Title: PC O-18:1_16:0

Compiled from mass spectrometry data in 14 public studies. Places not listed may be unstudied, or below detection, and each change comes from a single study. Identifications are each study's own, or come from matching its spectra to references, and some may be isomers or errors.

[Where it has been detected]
- HCT116 cells (Homo sapiens)	1 study
- breast cancer xenograft (Homo sapiens with Mus musculus)	1 study
- breast cancer xenograft (Homo sapiens with Mus musculus with Gallus gallus)	1 study
- LIM1215 cells (Homo sapiens)	1 study
- NCI-H460 cells (Homo sapiens)	1 study
- glioma cells (Homo sapiens)	1 study
- blood serum (Homo sapiens)	1 study
- PANC-1 cells (Homo sapiens)	1 study
- SW1990 cells (Homo sapiens)	1 study
- cancer-associated adipocytes (Mus musculus)	1 study
- renal proximal tubule cells (Mus musculus)	1 study
- cecal content (Mus musculus)	1 study
- kidney (Mus musculus)	1 study
- cerebral cortex (Mus musculus)	1 study
- backfat (Sus scrofa)	1 study

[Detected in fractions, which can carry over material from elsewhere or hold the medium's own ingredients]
- brain, synaptic junctions (Mus musculus)	1 study

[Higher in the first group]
- chick CAM engraftment vs ex vivo slice culture, day 9 — human primary triple-negative breast cancer patient-derived xenograft tumour tissue — 1.7x (n=3)
- day 9 vs day 2 on chick CAM, fresh fragments — human primary triple-negative breast cancer patient-derived xenograft tumour tissue — 1.5x (n=3)
- high-fat diet vs normal control chow — kidneys of 8-month-old female C57BL/6J mice — 2x (n=3)

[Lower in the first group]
- ECI2 overexpression vs negative control vector — human HCT116 colorectal cancer cells — 1.8x (n=3)